**Myricetin 3-galactoside**

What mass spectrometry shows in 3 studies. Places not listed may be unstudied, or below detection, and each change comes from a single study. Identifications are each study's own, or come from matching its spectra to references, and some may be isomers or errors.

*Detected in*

- leaf (Camellia lanceoleosa): 1 study
- stem (Camellia lanceoleosa): 1 study
- flower (Camellia lanceoleosa): 1 study
- leaf (Camellia sinensis): 1 study
- tea infusion (Camellia sinensis): 1 study

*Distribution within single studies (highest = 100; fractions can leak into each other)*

- Camellia lanceoleosa: flower 100, leaf 35, stem 8, seed coat 1, down to seed kernel 1

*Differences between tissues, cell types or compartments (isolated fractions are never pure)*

- Camellia lanceoleosa | flower vs leaf | 2.8× higher (n=3)
- Camellia lanceoleosa | root vs leaf | 210× lower (n=3)
- Camellia lanceoleosa | seed kernel vs seed coat | 10× lower (n=3)
- Camellia lanceoleosa | stem vs leaf | 4.5× lower (n=3)